Kidney lipids in aged versus young uninjured male C57BL/6J mice

Whole kidneys from male C57BL/6J mice aged 12 months and 8 weeks, with no surgical injury, were profiled by untargeted reverse-phase LC-MS/MS lipidomics in negative ion mode. Older mouse kidneys are prone to forming tertiary lymphoid tissues, organised clusters of immune cells, after injury. These uninjured kidneys serve as the baseline for that susceptibility.

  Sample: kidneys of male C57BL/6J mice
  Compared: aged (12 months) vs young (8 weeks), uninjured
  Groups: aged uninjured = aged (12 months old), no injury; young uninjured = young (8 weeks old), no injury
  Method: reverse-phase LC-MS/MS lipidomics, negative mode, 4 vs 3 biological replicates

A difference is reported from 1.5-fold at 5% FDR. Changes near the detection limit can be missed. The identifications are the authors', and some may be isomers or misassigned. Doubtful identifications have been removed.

Of 207 compounds tested, 1 was higher and 2 lower in “aged uninjured” than in “young uninjured”.

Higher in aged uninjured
Compound	Fold	Replicates agreeing
PC O-16:0/16:1	1.6-fold	4/4

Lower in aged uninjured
Molecule	Fold	Replicates agreeing
Hex2Cer 34:1;O2	2-fold	4/4
Hex2Cer 42:1;O2	1.8-fold	4/4

Two dihexosylceramides (Hex2Cer 34:1;O2 and 42:1;O2, which in kidney are likely lactosylceramides) are lower in aged kidneys, and an ether-linked phosphatidylcholine, PC O-16:0/16:1, is higher.